13-Hydroxyoctadecatrienoic acid

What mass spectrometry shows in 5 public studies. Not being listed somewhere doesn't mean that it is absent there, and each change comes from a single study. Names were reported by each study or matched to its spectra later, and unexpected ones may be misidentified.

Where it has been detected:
leaf (Camellia lanceoleosa); 1 study
root (Camellia lanceoleosa); 1 study
stem (Camellia lanceoleosa); 1 study
seed coat (Camellia lanceoleosa); 1 study
bud (Lycium barbarum); 1 study
leaf (Nicotiana tabacum); 1 study
leaf (Zea mays); 1 study

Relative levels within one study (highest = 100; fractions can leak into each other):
Camellia lanceoleosa: seed coat 100, stem 24, root 13, leaf 11, down to seed kernel 1

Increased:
50 vs 30 days after pollination, in embryos of developing Juglans mandshurica fruit: 2.1x (n=3)

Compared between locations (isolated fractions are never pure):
flower vs leaf, in Camellia lanceoleosa: 2.7x lower (n=3)
seed kernel vs seed coat, in Camellia lanceoleosa: 71x lower (n=3)
stem vs leaf, in Camellia lanceoleosa: 2.1x higher (n=3)